# Fatty acids and other metabolites of normal right colon tissue from colorectal cancer patients (reversed-phase, negative mode)

Normal right colon tissue collected beside right-sided tubular and mucinous adenocarcinomas was extracted in aqueous methanol. The extract was analysed by reversed-phase chromatography coupled to high-resolution mass spectrometry in negative ion mode, a method suited to fatty acids and other less polar metabolites.

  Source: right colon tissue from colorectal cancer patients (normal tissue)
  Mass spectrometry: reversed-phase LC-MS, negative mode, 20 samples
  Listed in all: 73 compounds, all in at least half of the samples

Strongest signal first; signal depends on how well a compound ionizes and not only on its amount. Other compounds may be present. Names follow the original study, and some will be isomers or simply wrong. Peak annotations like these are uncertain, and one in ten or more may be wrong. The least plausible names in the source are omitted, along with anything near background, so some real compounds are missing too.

1. Palmitic acid
2. Linoleic acid
3. Stearic acid
4. 10-Oxooctadecanoic acid
5. 13-HODE
6. 9-Oxooctadecanoic acid
7. Myristic acid
8. alpha-Linolenic acid
9. Arachidic acid
10. Behenic acid
11. 12,13-DiHOME
12. Heptadecanoic acid
13. Stearidonic acid
14. Pentadecanoic acid
15. FA 20:1
16. 10Z-Nonadecenoic acid
17. DG 15:0_18:2
18. 2-Hydroxystearic acid
19. Nonanoic acid
20. Caprylic acid
21. 13-Hydroxyoctadecanoic acid
22. Capric acid
23. N-Lactoylleucine
24. Dodecanedioic acid
25. Arachidonic acid
26. 3-Hydroxyhexadecanoic acid
27. 16-Hydroxyhexadecanoic acid
28. Myristoleic acid
29. Cerebronic acid
30. Undecanoic acid
31. 12-Hydroxystearic acid
32. Erucic acid
33. Inosine
34. Lactic acid
35. 4-Decenoic acid
36. Docosahexaenoic acid
37. 9-Hydroxystearic acid
38. Malic acid
39. Citric acid
40. Nonadecanoic acid
41. Tyrosine
42. Pyroglutamic acid
43. Tetradecanedioic acid
44. Xanthine
45. Uridine
46. Tryptophan
47. LPE 18:1
48. LPE 20:4
49. LPE 16:0
50. EPA
51. Phosphoethanolamine
52. Hypoxanthine
53. Valine
54. Thr-Phe
55. Citramalic acid
56. LPE 22:6
57. N-Acetylaspartic acid
58. Thr-Leu
59. Histidine
60. Phenylacetylglutamine
61. 3-(3-Hydroxyphenyl)propanoic acid
62. Met-Val
63. Glycerol 2-phosphate
64. LPE P-18:1
65. LPI 18:0
66. Galactonic acid
67. Met-Phe
68. LPG 18:2
69. Glycoursodeoxycholic acid or Glycochenodeoxycholic acid
70. Dehydroepiandrosterone sulfate
71. Androsterone sulfate
72. Ascorbic acid
73. Hyocholic acid

Palmitic, linoleic and stearic acids account for most of the signal. Oxidised C18 fatty acids such as 10-oxooctadecanoic acid and 13-HODE come next. Polar compounds such as lactate, amino acids and nucleosides give comparatively weak signals with this method.